Annotated phenolic metabolites in dried Bidens pilosa leaves

Dried leaves of Bidens pilosa, a widespread weedy herb used in folk medicine, were extracted with aqueous ethanol. The extract was defatted with hexane and analysed by UHPLC high-resolution mass spectrometry. It was screened with other Asteraceae extracts for inhibitors of Leishmania major dihydroorotate dehydrogenase. Only a small set of annotated metabolites is reported.

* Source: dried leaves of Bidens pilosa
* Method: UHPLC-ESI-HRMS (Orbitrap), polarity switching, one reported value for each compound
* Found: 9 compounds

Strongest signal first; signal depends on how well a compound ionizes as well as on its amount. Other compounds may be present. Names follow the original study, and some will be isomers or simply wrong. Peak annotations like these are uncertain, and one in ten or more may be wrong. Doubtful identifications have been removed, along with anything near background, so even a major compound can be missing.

* Quinic acid
* 1,5-Dicaffeoylquinic acid
* 3,5-Dicaffeoylquinic acid
* Cryptochlorogenic acid
* Quercetin 3-O-glucuronide
* Astragalin
* 4-O-Caffeoyl-2-C-methylerythronic acid
* Coumaric acid
* Ferulic acid

The list is dominated by quinic acid and its caffeoyl esters, and quercetin and kaempferol glycosides give lesser signals. Part of the quinic acid signal may come from fragmentation of its esters during ionisation.